== Maltohexaose ==

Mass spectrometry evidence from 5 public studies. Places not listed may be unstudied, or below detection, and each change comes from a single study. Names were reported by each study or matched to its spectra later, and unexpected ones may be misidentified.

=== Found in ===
  whole body (Drosophila melanogaster) — 1 study
  gastrocnemius muscle (Mus musculus) — 1 study
  liver (Mus musculus) — 1 study
  placenta (Mus musculus) — 1 study
  quadriceps muscle (Mus musculus) — 1 study

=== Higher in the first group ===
  refed with glucose (1 h) vs fasted, on control diet, in bodies (thorax and abdomen) of adult male Drosophila melanogaster (w1118CS): 5.4-fold (n=5)